## Imidazoleacetic acid

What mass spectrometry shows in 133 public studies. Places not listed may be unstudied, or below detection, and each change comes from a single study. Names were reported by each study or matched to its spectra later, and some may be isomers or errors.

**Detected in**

• feces (Homo sapiens): 16 studies
• blood serum (Mus musculus): 13 studies
• feces (Mus musculus): 13 studies
• blood plasma (Homo sapiens): 11 studies
• blood serum (Homo sapiens): 10 studies
• urine (Homo sapiens): 7 studies
• liver (Mus musculus): 7 studies
• cecal contents (Gallus gallus): 3 studies
• blood plasma (Mus musculus): 3 studies
• blood serum (Rattus norvegicus): 3 studies
• head (Drosophila melanogaster): 2 studies
• cecal contents (Mus musculus): 2 studies
• grain (Oryza sativa): 2 studies
• liver (Rattus norvegicus): 2 studies
• cecal content (Rattus norvegicus): 2 studies
• blood serum (Sus scrofa): 2 studies
• venom (Agkistrodon piscivorus): 1 study
• leaf (Amaranthus caudatus): 1 study
• seed (Amaranthus caudatus): 1 study
• leaf (Amaranthus cruentus): 1 study
• seed (Amaranthus cruentus): 1 study
• leaf (Amaranthus hypochondriacus): 1 study
• seed (Amaranthus hypochondriacus): 1 study
• lung (Bos grunniens): 1 study
• jejunal contents (Bos taurus): 1 study
• feces (Bos taurus): 1 study
• venom (Bothrops moojeni): 1 study
• venom (Bungarus multicinctus): 1 study
• blood serum (Canis lupus familiaris): 1 study
• venom (Cerastes cerastes): 1 study
• venom (Crotalus durissus): 1 study
• venom (Crotalus viridis): 1 study
• venom (Daboia siamensis): 1 study
• whole body (Drosophila melanogaster): 1 study
• feces (Felis catus): 1 study
• feces (Gallus gallus): 1 study
• HEK293 cells (Homo sapiens): 1 study
• colostrum (Homo sapiens): 1 study
• dried blood spot (Homo sapiens): 1 study
• HepG2 cells (Homo sapiens): 1 study
• diabetic foot ulcer (Homo sapiens with Staphylococcus aureus): 1 study
• pluripotent stem cells (Homo sapiens): 1 study
• nasal lavage fluid (Homo sapiens): 1 study
• sputum (Homo sapiens): 1 study
• Ramos cells (Homo sapiens): 1 study
• PC-3M cells (Homo sapiens): 1 study
• skin (Homo sapiens): 1 study
• patient-derived xenograft tumor (Homo sapiens with Mus musculus): 1 study
• breast tumor (Homo sapiens): 1 study
• meconium (Homo sapiens): 1 study
• MCF-7 cells (Homo sapiens): 1 study
• MDA-MB-231 cells (Homo sapiens): 1 study
• ascending aorta (Homo sapiens): 1 study
• pancreas (Homo sapiens): 1 study
• Panc 10.05 cells (Homo sapiens): 1 study
• ISE6 cells (Ixodes scapularis): 1 study
• ISE6 cells (Ixodes scapularis with Anaplasma phagocytophilum): 1 study
• ISE6 cells (Ixodes scapularis with Borrelia burgdorferi): 1 study
• ISE6 cells (Ixodes scapularis with Rickettsia buchneri): 1 study
• colon (Macaca fascicularis): 1 study
• seed (Medicago truncatula): 1 study
• heart left ventricle (Mus musculus): 1 study
• gastrocnemius muscle (Mus musculus): 1 study
• lung (Mus musculus): 1 study
• gut contents (Mus musculus): 1 study
• stomach (Mus musculus): 1 study
• epididymal white adipose tissue (Mus musculus): 1 study
• visceral white adipose tissue (Mus musculus): 1 study
• prostate (Mus musculus): 1 study
• placenta (Mus musculus): 1 study
• fetal serum (Mus musculus): 1 study
• heart (Mus musculus): 1 study
• quadriceps muscle (Mus musculus): 1 study
• brain (Mus musculus): 1 study
• venom (Naja kaouthia): 1 study
• venom (Ophiophagus hannah): 1 study
• feces (Ovis aries): 1 study
• venom (Ovophis okinavensis): 1 study
• venom (Protobothrops elegans): 1 study
• venom (Protobothrops flavoviridis): 1 study
• colon (Rattus norvegicus): 1 study
• urine (Rattus norvegicus): 1 study
• blood plasma (Rattus norvegicus): 1 study
• cultured cells (Saccharomyces cerevisiae): 1 study
• heart (Sus scrofa): 1 study
• leaf (Vitis vinifera): 1 study
• supragingival dental plaque (microbial community with Homo sapiens): 1 study

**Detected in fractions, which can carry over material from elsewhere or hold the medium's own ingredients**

• cultured cells, culture medium (Gardnerella vaginalis): 1 study
• Ect1/E6E7 cells, culture medium (Homo sapiens): 1 study
• Ect1/E6E7 cells, culture medium (Homo sapiens with Gardnerella vaginalis): 1 study
• Ect1/E6E7 cells, culture medium (Homo sapiens with Lactobacillus crispatus): 1 study
• End1/E6E7 cells, culture medium (Homo sapiens): 1 study
• End1/E6E7 cells, culture medium (Homo sapiens with Gardnerella vaginalis): 1 study
• End1/E6E7 cells, culture medium (Homo sapiens with Lactobacillus crispatus): 1 study
• VK2/E6E7 cells, culture medium (Homo sapiens): 1 study
• VK2/E6E7 cells, culture medium (Homo sapiens with Gardnerella vaginalis): 1 study
• VK2/E6E7 cells, culture medium (Homo sapiens with Lactobacillus crispatus): 1 study
• cultured cells, culture medium (Lactobacillus crispatus): 1 study
• cultured cells, culture medium (Morganella morganii): 1 study
• MSIE cells, culture medium (Mus musculus): 1 study
• cultured cells, culture medium (Proteus mirabilis): 1 study
• cultured cells, culture medium (Providencia stuartii): 1 study

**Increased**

• Pkm2 knockout (4-hydroxytamoxifen-induced Cre-ER) vs wild type — immortalized mouse embryonic fibroblasts (Pkm2 floxed, Cre-ER) — 1.5x (n=4)
• anemia of chronic renal failure vs healthy controls — feces of adults — 2.1x (n=20)
• esca scorched leaves vs healthy vines — leaves of field-grown Vitis vinifera 'Malvasia Fina' vines — 2.9x (n=6)
• esca scorched vs chlorotic leaves — leaves of field-grown Vitis vinifera 'Malvasia Fina' vines — 1.8x (n=6)
• postnatal day 3 vs embryonic day 18 — lenses of wild-type C57BL/6J mice — 1.9x (n=4)
• yogurt (fermented) vs non-fermented milk — lyophilized dairy products made from cow's milk — quantified only in yogurt (n=5)
• KMT9α siRNA knockdown vs control siRNA (72 h) — human PC-3M prostate cancer cells — 3.8x (n=6)

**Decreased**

• carbapenem-resistant K. pneumoniae sepsis vs culture-negative sepsis — serum of adult sepsis patients — 2x (n=15)
• podophyllotoxin (20 mg/kg/day) vs control — serum of Sprague-Dawley rats — 4.5x (n=7)
• Charles River (hyperparasitemia-susceptible) vs Jackson (resistant) vendor mice — cecal content of 7-week-old female C57BL/6 mice — 1.8x (n=6)
• Envigo (hyperparasitemia-susceptible) vs Jackson (resistant) vendor mice — cecal content of 7-week-old female C57BL/6 mice — 2.5x (n=6)
• definitive endoderm vs pluripotent stem cells, wild type — definitive endoderm cells differentiated from human pluripotent stem cells vs human pluripotent stem cells — 21x (n=8)
• DSS-induced colitis vs untreated control — feces of adult C57BL/6J mice — 1.8x (n=8)
• high-fat diet vs control diet — feces of mice — 5.1x (n=3)
• bacteria plus yeast colonization vs germ-free, at 9 weeks — feces of gnotobiotic C57BL/6J mice — 2.2x (n=4)
• multiplex Hd2/Hd4/Hd5/GS3/GN1a/Sd1 mutant vs wild type — dehusked grain of Hassawi red rice (Oryza sativa) — 4.3x (n=3)
• cultivar Hopi Red Dye vs Golden Giant — leaves of 2-month-old greenhouse-grown Amaranthus cruentus plants — 1.7x (n=3)
• postnatal day 9 vs postnatal day 6 — lenses of wild-type C57BL/6J mice — 2.6x (n=4)
• high-fat diet vs standard diet, NQO1 transgenic — liver of adult male C57BL/6J mice — 1.9x (n=5)
• high-fat high-sucrose diet vs low-fat low-sucrose diet — liver of C57BL/6 mice — 1.7x (n=8)
• cigarette smoke vs filtered air, 3 months — lung of female ApoE-/- mice — 1.7x (n=9)
• cultivar Hopi Red Dye vs Golden Giant — mature grains of Amaranthus cruentus — 2.4x (n=3)
• chronic venous ulcer edge vs unwounded skin — skin biopsies from the lower leg of older human adults — 1.6x (n=9)